Tryptophan pathway metabolites in blood plasma of adults with advanced melanoma

Plasma was collected from adults with previously untreated advanced melanoma at several points in a trial that gave a single capsule-based fecal microbiota transplant from a healthy donor before anti-PD-1 immunotherapy (nivolumab or pembrolizumab). Samples from before the transplant, one week after it, and during anti-PD-1 treatment are combined here. A targeted tandem mass spectrometry assay measured tryptophan and its breakdown products along the kynurenine, serotonin and microbial indole routes.

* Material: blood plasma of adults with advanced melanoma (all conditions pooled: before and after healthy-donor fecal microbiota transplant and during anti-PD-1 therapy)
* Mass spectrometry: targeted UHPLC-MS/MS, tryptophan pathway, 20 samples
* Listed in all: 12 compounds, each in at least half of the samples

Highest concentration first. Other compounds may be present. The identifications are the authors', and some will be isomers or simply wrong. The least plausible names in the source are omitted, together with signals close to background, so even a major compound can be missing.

Rank,Compound,Detected in
1,Tryptophan,20/20
2,Kynurenine,19/20
3,Indole-3-acetic acid,20/20
4,Quinolinic acid,17/20
5,Serotonin,10/20
6,5-Hydroxyindoleacetic acid,20/20
7,3-Hydroxykynurenine,20/20
8,Picolinic acid,20/20
9,Kynurenic acid,20/20
10,3-Hydroxyanthranilic acid,20/20
11,Xanthurenic acid,20/20
12,Neopterin,20/20

Tryptophan far exceeds all of its metabolites, and kynurenine is the most abundant product, consistent with the kynurenine route being the main path of tryptophan breakdown. Indole-3-acetic acid, largely produced by gut bacteria from tryptophan, comes next. Serotonin in plasma partly reflects release from platelets during handling, so its level depends on how the blood was processed.